# Succinoyltaurine

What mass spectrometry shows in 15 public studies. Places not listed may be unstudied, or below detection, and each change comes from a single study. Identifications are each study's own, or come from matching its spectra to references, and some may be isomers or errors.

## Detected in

  blood serum (Mus musculus) | 4 studies
  blood plasma (Homo sapiens) | 3 studies
  urine (Homo sapiens) | 2 studies
  blood serum (Homo sapiens) | 2 studies
  meconium (Homo sapiens) | 1 study
  feces (Homo sapiens) | 1 study
  glioblastoma xenograft (Homo sapiens with Mus musculus) | 1 study
  cecal contents (Mus musculus) | 1 study
  blood plasma (Mus musculus) | 1 study
  fetal serum (Mus musculus) | 1 study
  striatum (Mus musculus) | 1 study
  liver (Mus musculus) | 1 study
  blood serum (Rattus norvegicus) | 1 study

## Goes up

  feces of female C57BL/6J mice | antibiotic treatment vs untreated | quantified only in antibiotics (n=8)